# 3-Dehydroquinic acid

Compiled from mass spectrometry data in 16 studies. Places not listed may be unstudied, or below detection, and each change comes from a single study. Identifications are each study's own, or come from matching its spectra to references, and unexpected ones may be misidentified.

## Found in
* cultured cells (Alexandrium pacificum) [1 study]
* cultured cells (Auxenochlorella pyrenoidosa) [1 study]
* leaf (Camellia sinensis) [1 study]
* cultured cells (Chlorella sp.) [1 study]
* pistil (Clematis) [1 study]
* leaf (Ginkgo biloba) [1 study]
* hypocotyl (Glycine max with Rhizoctonia solani) [1 study]
* flower bud (Malus domestica) [1 study]
* cultured cells (Nostoc sp.) [1 study]
* leaf (Piper sarmentosum) [1 study]
* flower (Piper sarmentosum) [1 study]
* fruit (Piper sarmentosum) [1 study]
* root (Piper sarmentosum) [1 study]
* stem (Piper sarmentosum) [1 study]
* leaf (Populus deltoides) [1 study]
* phloem (Populus deltoides) [1 study]
* stem (Prunus mume) [1 study]
* stem (Prunus mume with Prunus persica) [1 study]
* shoot (Secale cereale) [1 study]
* cultured cells (Streptomyces virginiae) [1 study]
* fermented vegetable (microbial community with Brassica napus with Allium chrysanthum) [1 study]

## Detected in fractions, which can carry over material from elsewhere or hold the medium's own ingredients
* cultured cells, culture medium (Bacillus subtilis) [1 study]